Metabolites detected in serum of lean and high-fat-diet-fed C57BL/6 mice by negative-mode LC-MS

Serum was taken from fasted C57BL/6 mice fed normal chow, a high-fat diet to induce obesity, or the high-fat diet supplemented with fermented or unfermented ginseng dietary fiber. Dietary fiber is not digested by the host but is fermented by gut bacteria, so it can shift which microbial products reach the blood. The extracts were analysed by reversed-phase liquid chromatography and high-resolution mass spectrometry in negative ion mode, which favours acids, sulfates, glucuronides and anionic lipids.

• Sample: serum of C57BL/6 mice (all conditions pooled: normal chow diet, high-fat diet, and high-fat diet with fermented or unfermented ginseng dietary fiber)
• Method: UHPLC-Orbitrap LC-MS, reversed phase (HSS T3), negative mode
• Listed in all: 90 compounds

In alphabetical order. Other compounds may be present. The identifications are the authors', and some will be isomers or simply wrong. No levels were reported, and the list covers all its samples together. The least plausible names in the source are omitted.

12,13-DiHOME; 2-Hydroxy-3-methylbutyric acid; 2-Hydroxyglutaric acid; 2-Hydroxyisobutyric acid; 2-Oxoglutaric acid; 3-Hydroxy-3-methylglutaric acid; 3-Hydroxybutyric acid; 3-Hydroxydecanoic acid; 3-Hydroxydodecanoic acid; 3-Hydroxyoctanoic acid; 4-Hydroxyphenyllactic acid; 7-Ketolithocholic acid; Acetylglycine; Aconitic acid; Allantoin; Ascorbic acid; Azelaic acid.
Benzoic acid; Butyrylglycine; Citric acid; Deoxyuridine; Dodecanedioic acid; Fumaric acid; Glu-Phe; Gluconic acid; Glucose; Glutamine; Glyceric acid; Heptanoylglycine; Hexadecanedioic acid; Hexanoylglycine; HODE; Homovanillic acid sulfate; Hypoxanthine.
Indoleacetylglycine; Indoxyl glucuronide; Indoxyl sulfate; Isobutyrylglycine; Isovalerylglycine; LPE 16:0; LPE 16:1; LPE 18:1; LPE 18:2; LPE 20:3; LPE 20:4; LPE 20:5; LPE P-18:1; LPI 18:2; LPI 20:4; LPI 22:6; Malic acid.
N-Acetylalanine; N-Acetylaspartylglutamic acid; N-Acetylglutamic acid; N-Acetylleucine; N-Acetylmethionine; N-Acetylphenylalanine; N-Acetyltaurine; N-Acetyltryptophan; N-Acetyltyrosine; N-Acetylvaline; N-Lactoylleucine; Oxalic acid; p-Cresol glucuronide; p-Cresol sulfate; Pantothenic acid; PC 16:0_20:4; Phenol sulfate.
Phenyl glucuronide; Phenylalanine; Phenyllactic acid; Phenylpyruvic acid; PI 18:1_20:4; Pimelic acid; Pseudouridine; Pyruvic acid; S1P d18:1; Sebacic acid; Sphinganine 1-phosphate; Suberic acid; Suberylglycine; Succinic acid; Tauroursodeoxycholic acid; Tetradecanedioic acid; Threonic acid.
Thymidine; Tryptophan; Undecanedioic acid; Uric acid; Xanthine.

The list spans citric acid cycle intermediates (citrate, aconitate, 2-oxoglutarate, succinate, fumarate, malate), several medium-chain acylglycines and dicarboxylic acids from fatty acid oxidation, and lysophosphatidylethanolamines and lysophosphatidylinositols. Gut-microbe and host co-metabolites such as indoxyl sulfate, p-cresol sulfate, p-cresol glucuronide and phenol sulfate are also detected. Names come from pooled diet groups, so presence says nothing about which diet a compound belongs to.